## LPE 20:1

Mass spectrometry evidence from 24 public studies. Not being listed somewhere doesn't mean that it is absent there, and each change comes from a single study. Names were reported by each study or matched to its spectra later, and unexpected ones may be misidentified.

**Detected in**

* liver (Mus musculus)  3 studies
* blood plasma (Homo sapiens)  2 studies
* blood serum (Homo sapiens)  2 studies
* brain (Mus musculus)  2 studies
* coelomic fluid (Azumapecten farreri)  1 study
* wing (Bombyx mori)  1 study
* hepatopancreas (Eriocheir sinensis)  1 study
* semen (Homo sapiens)  1 study
* HCCLM3 cells (Homo sapiens)  1 study
* HEK293T cells (Homo sapiens)  1 study
* heart left ventricle (Homo sapiens)  1 study
* HEK293 cells (Homo sapiens)  1 study
* esophageal squamous cell carcinoma cells (Homo sapiens)  1 study
* breast cancer cell lines (Homo sapiens)  1 study
* jejunum (Mus musculus)  1 study
* subcutaneous adipose tissue (Mus musculus)  1 study
* heart (Mus musculus)  1 study
* ovary (Mytilus edulis)  1 study
* testis (Mytilus edulis)  1 study
* blubber (Tursiops truncatus)  1 study

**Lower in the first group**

* high-fat diet vs normal diet, both with vehicle — abdominal subcutaneous adipose tissue of C57BL/6J mice — 4.1-fold (n=6)

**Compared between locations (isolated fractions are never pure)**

* ovary vs testis — Mytilus edulis — 3.4-fold lower (n=43)